# TG 18:1_34:4

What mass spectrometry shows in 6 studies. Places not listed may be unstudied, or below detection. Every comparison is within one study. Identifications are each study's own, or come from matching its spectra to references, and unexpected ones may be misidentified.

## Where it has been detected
N/TERT-1 cells (Homo sapiens); 1 study
786-O xenograft tumor (Homo sapiens with Mus musculus); 1 study
blood serum (Homo sapiens); 1 study
blood plasma (Homo sapiens); 1 study
breast cancer cell lines (Homo sapiens); 1 study
EO771 cells (Mus musculus); 1 study

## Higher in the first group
palmitoleic acid (5 µM, 2 days) vs DMSO, in mouse EO771 breast cancer cells: 9.5× (n=3)